# Dihydrocaffeoylputrescine

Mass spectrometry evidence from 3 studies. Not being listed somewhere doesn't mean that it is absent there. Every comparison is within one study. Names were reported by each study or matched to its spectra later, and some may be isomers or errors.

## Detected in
- bud (Lycium barbarum) [1 study]
- leaf (Solanum tuberosum) [1 study]
- shoot (Solanum tuberosum) [1 study]